Liver metabolite changes with long-term Pediococcus acidilactici YH-15 in rats on a high-fat diet

Rats on a high-fat diet were given the lactic acid bacterium Pediococcus acidilactici YH-15 over a long course and compared with high-fat-fed rats that did not receive it. The strain is being studied as a probiotic that may limit diet-induced fat gain, possibly through gut microbial products such as bile acids. Liver polar metabolites were measured by hydrophilic interaction LC-MS in negative ion mode.

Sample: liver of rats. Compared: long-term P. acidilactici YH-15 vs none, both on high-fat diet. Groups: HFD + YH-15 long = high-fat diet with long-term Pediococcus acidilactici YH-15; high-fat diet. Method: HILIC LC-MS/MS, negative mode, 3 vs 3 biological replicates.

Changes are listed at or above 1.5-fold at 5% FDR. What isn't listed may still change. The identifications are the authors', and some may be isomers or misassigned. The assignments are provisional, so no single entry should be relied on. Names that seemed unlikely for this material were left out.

Of 184 compounds tested, 2 were higher and 7 lower in “HFD + YH-15 long” than in “high-fat diet”.

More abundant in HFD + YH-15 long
Biliverdin: 42x, 3/3 agree; Phenol sulfate: 12x, 3/3 agree.

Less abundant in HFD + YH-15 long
CMP-N-acetylneuraminic acid: 5.1x, 3/3 agree; Maltose: 4.7x, 3/3 agree; 2-Hydroxy-3-methylbutyric acid: 4.1x, 3/3 agree; Capryloylglycine: 3.8x, 3/3 agree; Hydroxyisocaproic acid: 3.7x, 3/3 agree; LPE 18:0: 2.1x, 3/3 agree; myo-Inositol: 2.1x, 3/3 agree.

For most of these compounds, livers of normal-diet rats resemble the probiotic-treated group, so the differences largely reflect shifts caused by the high-fat diet that are not seen after long-term treatment. Phenol sulfate, which comes from gut bacterial phenol, is higher with treatment. Branched-chain hydroxy acids and CMP-N-acetylneuraminic acid are lower.